**Ribulose**

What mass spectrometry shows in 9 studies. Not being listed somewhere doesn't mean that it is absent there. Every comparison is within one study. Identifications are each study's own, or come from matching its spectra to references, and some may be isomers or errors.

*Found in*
• feces (Homo sapiens); 2 studies
• blood serum (Homo sapiens); 1 study
• blood plasma (Homo sapiens); 1 study
• hepatocellular carcinoma (Mus musculus); 1 study
• gastrocnemius muscle (Mus musculus); 1 study
• liver (Mus musculus); 1 study
• feces (Mus musculus); 1 study
• embryo (Strongylocentrotus purpuratus); 1 study

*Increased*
• human feces; inflammatory bowel disease vs healthy controls: 2x (n=43)